Plasma metabolites across healthy adults and COVID-19 convalescents with persisting or faded antibodies (Homo sapiens)

Fasting EDTA plasma was collected from healthy adults and from recovered COVID-19 patients 40 to 70 days after symptom onset. Convalescents were split by an anti-RBD IgG ELISA into those who still had antibodies and those whose antibodies had rapidly faded. Metabolites were measured with a targeted UPLC-MS/MS panel against calibration standards. Gly-Pro is a dipeptide released by dipeptidyl peptidase 4 (DPP4), the target of gliptin drugs such as sitagliptin.

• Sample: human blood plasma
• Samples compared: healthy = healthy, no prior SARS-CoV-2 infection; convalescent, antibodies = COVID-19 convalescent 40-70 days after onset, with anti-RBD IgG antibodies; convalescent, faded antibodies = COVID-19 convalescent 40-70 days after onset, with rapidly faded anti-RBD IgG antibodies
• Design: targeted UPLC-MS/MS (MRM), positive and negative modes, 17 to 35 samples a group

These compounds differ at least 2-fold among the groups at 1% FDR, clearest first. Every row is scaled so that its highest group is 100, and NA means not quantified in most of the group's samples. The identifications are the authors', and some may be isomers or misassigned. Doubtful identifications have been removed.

| compound | healthy | convalescent, antibodies | convalescent, faded antibodies |
| --- | --- | --- | --- |
| Gly-Pro | 18 | 57 | 100 |
| CAR 18:1 | 100 | 79 | 44 |
| AMP | 42 | 68 | 100 |
| Indole-3-propionic acid | 100 | 23 | 48 |
| 4-Hydroxyphenylacetic acid | 44 | 100 | 43 |

Gly-Pro rises stepwise from healthy donors to antibody-positive convalescents and is highest in those whose antibodies faded, whereas oleoylcarnitine (CAR 18:1) falls in the opposite order. Indole-3-propionic acid, a tryptophan product of gut bacteria, is highest in healthy donors. The healthy group consisted of hospital and laboratory staff and was not described as matched to the patients in other respects.